**Polar metabolites in an amphotericin B-resistant Leishmania mexicana line with a sterol C5-desaturase mutation versus parental promastigotes**

Amphotericin B binds ergosterol in Leishmania membranes, and resistance usually involves changes in sterol biosynthesis. This L. mexicana M379 line was selected in culture for resistance and carries a point mutation in sterol C5-desaturase, which alters its sterol composition. Promastigotes of the resistant line, grown three days without drug, were compared with the parental line by HILIC LC-MS in positive ion mode. Trypanothione, made from spermidine and two glutathiones, is the main thiol defence against oxidative stress in these parasites.

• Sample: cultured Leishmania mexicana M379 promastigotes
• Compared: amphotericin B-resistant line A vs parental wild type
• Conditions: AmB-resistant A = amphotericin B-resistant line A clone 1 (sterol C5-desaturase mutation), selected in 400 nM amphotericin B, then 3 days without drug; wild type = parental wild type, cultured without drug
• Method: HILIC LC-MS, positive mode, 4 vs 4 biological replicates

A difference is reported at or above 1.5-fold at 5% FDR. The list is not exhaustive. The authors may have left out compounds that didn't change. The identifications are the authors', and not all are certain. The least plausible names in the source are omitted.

Of 15 compounds tested, 3 were higher and 2 lower in “AmB-resistant A” than in “wild type”.

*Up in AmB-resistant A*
metabolite,fold,consistent_replicates,q
Trypanothione,21×,4/4,0.0003
Tryptophan,2.7×,4/4,4e-05
Glutathione,2.4×,4/4,0.001

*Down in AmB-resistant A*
molecule,fold,consistent_replicates,q
Ornithine,1.7×,4/4,0.005
Arginine,1.7×,4/4,0.005

Reduced trypanothione and glutathione are both higher in the resistant line. Arginine and ornithine, the upstream precursors of polyamine synthesis, are lower, so the thiol rise is not matched by more precursor. The resistant line is a clone selected over a long period, so some differences may have arisen in culture independently of resistance.